## Annotated metabolites in Medicago truncatula leaves from plants sharing an arbuscular mycorrhizal network (LC-MS, positive mode)

Medicago truncatula R108 receiver plants were grown with a neighbouring sender plant, and the roots of the two were linked through hyphae of the arbuscular mycorrhizal fungus Rhizophagus irregularis. The network was kept intact or cut, and the sender plant was treated with water or with wounding plus the immune-eliciting bacterial peptide flg22. Receiver leaves were extracted in aqueous methanol and analysed by reversed-phase LC-qTOF MS in positive ion mode. The list covers all conditions together.

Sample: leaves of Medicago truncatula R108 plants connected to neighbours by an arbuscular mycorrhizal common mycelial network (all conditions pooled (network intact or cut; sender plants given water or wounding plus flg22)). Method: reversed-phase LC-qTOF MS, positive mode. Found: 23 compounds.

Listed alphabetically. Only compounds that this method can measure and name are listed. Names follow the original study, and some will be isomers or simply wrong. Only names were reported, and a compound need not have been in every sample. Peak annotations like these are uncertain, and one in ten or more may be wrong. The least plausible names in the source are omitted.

  5'-Methylthioadenosine
  Apigenin 7-glucosyl-(1->2)-glucuronide-4'-glucuronide
  Apigenin 7-glucuronide
  Apigenin 7-O-diglucuronide
  Apigenin coumaroyl-diglucuronide
  Apigenin feruloyl-diglucuronide (tentative)
  Apigenin feruloyl-triglucuronide
  Chrysoeriol diglucuronide
  Formononetin 7-O-glucoside-6''-O-malonate
  Hederagenin hexoside
  Hex-Bayogenin
  Hex-Hex-Hex-Hederagenin
  Homostachydrine
  Ononin
  Phenylalanine
  Phytosphingosine
  Proline
  Tricin coumaroyl-diglucuronide
  Tricin diglucuronide
  Tricin feruloyl-diglucuronide
  Tricin glucoside
  Tryptophan
  Tyrosine

Flavone glycosides dominate the annotations, mostly glucuronides of apigenin, tricin and chrysoeriol, some carrying coumaroyl or feruloyl groups. Such compounds are characteristic of Medicago leaves. Other groups include the isoflavones ononin and formononetin glucoside malonate, triterpene saponins built on hederagenin and bayogenin, and the betaine homostachydrine, alongside common amino acids.